== Small molecules in human abdominal skeletal muscle from multi-organ donors (negative-mode LC-MS) ==

Abdominal skeletal muscle from deceased organ donors with normal glucose control, pre-diabetes or type 2 diabetes was profiled by reversed-phase liquid chromatography–mass spectrometry in negative ion mode. This mode picks up organic acids such as lactate and intermediates of the citric acid cycle.

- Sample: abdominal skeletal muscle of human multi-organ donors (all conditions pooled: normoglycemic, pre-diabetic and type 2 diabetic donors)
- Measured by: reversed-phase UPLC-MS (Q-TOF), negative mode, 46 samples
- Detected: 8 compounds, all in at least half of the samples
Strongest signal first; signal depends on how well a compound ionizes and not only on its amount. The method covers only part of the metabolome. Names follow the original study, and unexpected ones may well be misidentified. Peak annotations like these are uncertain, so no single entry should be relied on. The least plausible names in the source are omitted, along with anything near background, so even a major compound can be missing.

Lactic acid; Citric acid; Malic acid; LPE 18:2; LPE 22:5; S-Adenosylhomocysteine; 2-Hydroxyoctanoic acid; Myristic acid.

Lactic acid heads the list, followed by the citric acid cycle intermediates citrate and malate, reflecting glycolytic and oxidative energy metabolism in muscle. Lactate can also build up after blood flow stops, so its level here may partly reflect the time before freezing. The 46 samples come from 43 donors, so a few donors contribute more than one sample.